== LPE 20:5 ==

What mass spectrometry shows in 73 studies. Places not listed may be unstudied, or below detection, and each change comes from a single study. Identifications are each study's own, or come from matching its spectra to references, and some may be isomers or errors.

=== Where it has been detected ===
- liver (Mus musculus) | 11 studies
- blood serum (Homo sapiens) | 7 studies
- blood serum (Mus musculus) | 6 studies
- blood plasma (Homo sapiens) | 5 studies
- blood plasma (Mus musculus) | 3 studies
- blood plasma (Bos taurus) | 2 studies
- blood serum (Rattus norvegicus) | 2 studies
- coral fragment (Acropora digitifera) | 1 study
- intestinal contents (Acrossocheilus fasciatus) | 1 study
- liver (Aquarana catesbeiana) | 1 study
- thallus (Athalamia hyalina) | 1 study
- polyp (Aurelia coerulea) | 1 study
- polyp (Aurelia coerulea with Bacillus paramycoides) | 1 study
- coelomic fluid (Azumapecten farreri) | 1 study
- copepodite (Calanus helgolandicus with Calanus finmarchicus) | 1 study
- liver (Capra hircus) | 1 study
- uterus (Capra hircus) | 1 study
- cultured cells (Chaetoceros tenuissimus) | 1 study
- visceral mass (Corbicula fluminea) | 1 study
- cultured cells (Coscinodiscus granii with Lagenisma coscinodisci) | 1 study
- sperm (Crassostrea gigas) | 1 study
- oocytes (Crassostrea gigas) | 1 study
- intestinal contents (Cyprinus carpio) | 1 study
- kidney marrow (Danio rerio) | 1 study
- brain (Eleutheronema tetradactylum) | 1 study
- epidermis (Epinephelus fuscoguttatus x Epinephelus lanceolatus) | 1 study
- hepatopancreas (Eriocheir sinensis) | 1 study
- liver (Homo sapiens) | 1 study
- colorectal tumor (Homo sapiens) | 1 study
- HEK293T cells (Homo sapiens) | 1 study
- heart left ventricle (Homo sapiens) | 1 study
- platelets (Homo sapiens) | 1 study
- AGS cells (Homo sapiens) | 1 study
- HEC-1-B cells (Homo sapiens) | 1 study
- breast milk (Homo sapiens) | 1 study
- colorectum (Homo sapiens) | 1 study
- breast cancer cell lines (Homo sapiens) | 1 study
- hemolymph plasma (Litopenaeus vannamei with Vibrio parahaemolyticus) | 1 study
- hemolymph (Macrobrachium rosenbergii) | 1 study
- hepatopancreas (Macrobrachium rosenbergii) | 1 study
- intestinal contents (Micropterus salmoides) | 1 study
- colon (Mus musculus) | 1 study
- ovary (Mytilus edulis) | 1 study
- testis (Mytilus edulis) | 1 study
- thallus (Riccia bifurca) | 1 study
- thallus (Riccia canaliculata) | 1 study
- thallus (Riccia ciliifera) | 1 study
- thallus (Riccia gothica) | 1 study
- thallus (Riccia gougetiana) | 1 study
- thallus (Riccia sorocarpa) | 1 study
- thallus (Riccia subbifurca) | 1 study
- liver (Silurus meridionalis) | 1 study
- blubber (Tursiops truncatus) | 1 study

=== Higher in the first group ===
- liver of female mice fed a high-fat, high-fructose, cholesterol-rich diet; hepatocyte PGC-1α4 overexpression vs Alb-Cre control, females on MASLD diet: 2x (n=10)
- liver of male mice fed a high-fat, high-fructose, cholesterol-rich diet; hepatocyte PGC-1α4 overexpression vs Alb-Cre control, males on MASLD diet: 1.8x (n=11)

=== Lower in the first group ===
- blood serum of LPS-treated mice; high-fat diet vs normal diet, both with LPS: 5.3x (n=6)